## Small molecules in human visceral adipose tissue from multi-organ donors (positive-mode LC-MS)

Visceral adipose tissue was collected from deceased multi-organ donors in a Swedish biobank, covering people with normal glucose control, pre-diabetes and type 2 diabetes. Polar metabolites were extracted and measured by reversed-phase liquid chromatography–mass spectrometry in positive ion mode. Because the donors died in intensive care, their metabolite levels may reflect acute illness, stress and medication as well as their long-term metabolic state.

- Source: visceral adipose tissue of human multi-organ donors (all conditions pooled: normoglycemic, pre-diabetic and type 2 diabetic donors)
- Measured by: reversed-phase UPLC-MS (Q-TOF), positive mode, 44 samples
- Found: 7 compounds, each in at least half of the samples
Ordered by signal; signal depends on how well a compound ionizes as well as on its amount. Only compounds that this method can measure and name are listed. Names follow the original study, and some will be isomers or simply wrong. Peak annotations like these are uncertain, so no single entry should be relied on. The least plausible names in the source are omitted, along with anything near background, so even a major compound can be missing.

- Hypoxanthine
- Isoleucine
- Tryptophan
- Tyrosine
- Proline
- Methionine
- LPC 18:0

Few named compounds passed into this list, mostly amino acids alongside the purine breakdown product hypoxanthine. Extracting metabolites from fatty tissue is difficult, so the list covers only a narrow slice of adipose metabolism.